Serum metabolites of healthy adults by negative-mode LC-MS

Serum from healthy volunteers, drawn during routine physical examinations, had its proteins precipitated with methanol and was profiled by untargeted reverse-phase liquid chromatography–mass spectrometry in negative ion mode. The identified compounds were matched to an in-house library of standards. These volunteers were the comparison group in a study of end-stage renal disease, so the panel includes gut-microbe-derived solutes and bile acids.

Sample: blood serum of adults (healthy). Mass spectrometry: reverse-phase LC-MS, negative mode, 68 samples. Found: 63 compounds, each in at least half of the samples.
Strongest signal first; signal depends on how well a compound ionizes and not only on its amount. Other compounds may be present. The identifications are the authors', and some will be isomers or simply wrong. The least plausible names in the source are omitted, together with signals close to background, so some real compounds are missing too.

metabolite,seen_in
FA 18:1,68/68
FA 18:2,68/68
Palmitic acid,68/68
Stearic acid,68/68
Dehydroepiandrosterone sulfate,68/68
FA 20:4,68/68
FA 16:1,68/68
FA 18:3,68/68
FA 22:6,68/68
Myristic acid,68/68
Androsterone sulfate,68/68
FA 20:2,68/68
Heptadecanoic acid,68/68
FA 20:1,68/68
FA 20:3,68/68
p-Cresol sulfate,68/68
Tryptophan,68/68
Glycochenodeoxycholic acid,68/68
Arachidic acid,68/68
FA 22:5,68/68
Uric acid,68/68
Phe-Phe,68/68
Pentadecanoic acid,68/68
Chenodeoxycholic acid,68/68
Lignoceric acid,68/68
Phenol sulfate,68/68
FA 24:1,68/68
Lauric acid,68/68
Behenic acid,68/68
FA 17:1,68/68
FA 20:5,68/68
Glycodeoxycholic acid,68/68
Indoxyl sulfate,68/68
FA 14:1,68/68
Phenylacetylglutamine,68/68
Lactic acid,68/68
Glycoursodeoxycholic acid,68/68
FA 22:1,68/68
Glutamine,68/68
N-Acetylneuraminic acid,68/68
FA 16:2,68/68
Glutamic acid,68/68
Cholic acid,68/68
Hippuric acid,68/68
Indolelactic acid,68/68
Cinnamoylglycine,68/68
Capric acid,68/68
FA 22:2,68/68
Ursodeoxycholic acid,68/68
Taurochenodeoxycholic acid,68/68
Glycochenodeoxycholic acid 3-glucuronide,68/68
Glycodeoxycholic acid sulfate,68/68
FA 18:4,68/68
Glycochenodeoxycholic acid sulfate,68/68
Taurodeoxycholic acid,68/68
Glycoursodeoxycholic acid sulfate,68/68
Citramalic acid,68/68
Creatinine,68/68
Taurocholic acid,68/68
Tauroursodeoxycholic acid,68/68
p-Cresol glucuronide,68/68
3-Methylhistidine,62/68
Phenylacetylglycine,68/68

Free fatty acids dominate the list, led by oleic (FA 18:1), linoleic (FA 18:2), palmitic and stearic acid, because they ionize readily in negative mode. The sulfated steroids DHEA sulfate and androsterone sulfate are prominent. Conjugated and unconjugated bile acids and microbe-derived compounds such as p-cresol sulfate and indoxyl sulfate are also detected.